**TG 18:3_18:3_22:6**

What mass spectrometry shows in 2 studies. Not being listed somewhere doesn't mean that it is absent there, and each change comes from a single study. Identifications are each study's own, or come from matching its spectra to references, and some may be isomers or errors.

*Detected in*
cultured cells (Emiliania huxleyi) [1 study]
cultured cells (Emiliania huxleyi with Emiliania huxleyi virus) [1 study]
liver (Mus musculus) [1 study]